Leaf metabolite changes under low potassium stress in wild soybean (Glycine soja) ecotype GS1

Seedlings of the wild soybean ecotype GS1 were grown with normal potassium or under low potassium stress for two weeks, and their leaves were profiled by gas chromatography-mass spectrometry after derivatization. Potassium deficiency impairs osmotic regulation, enzyme activity and photosynthesis in plants, and it can trigger oxidative stress and defence signalling.

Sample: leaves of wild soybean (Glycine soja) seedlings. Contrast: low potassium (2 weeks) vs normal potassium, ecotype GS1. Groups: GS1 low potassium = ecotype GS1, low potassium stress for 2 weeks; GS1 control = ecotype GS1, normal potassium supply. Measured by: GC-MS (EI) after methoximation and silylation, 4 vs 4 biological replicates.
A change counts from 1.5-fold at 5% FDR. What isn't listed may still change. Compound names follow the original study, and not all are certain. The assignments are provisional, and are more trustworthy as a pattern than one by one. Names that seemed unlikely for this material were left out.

Of 66 compounds tested, 1 was higher and 1 lower in “GS1 low potassium” than in “GS1 control”.

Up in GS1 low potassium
- Salicylic acid | 1.6-fold, 4/4 agree, q=0.02

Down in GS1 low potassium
- 2-Oxoglutaric acid | 1.6-fold, 4/4 agree, q=0.02

Salicylic acid, a plant defence and stress hormone, rises, and 2-oxoglutaric acid, a tricarboxylic acid cycle intermediate that also supplies carbon skeletons for nitrogen assimilation, falls. Both changes are modest.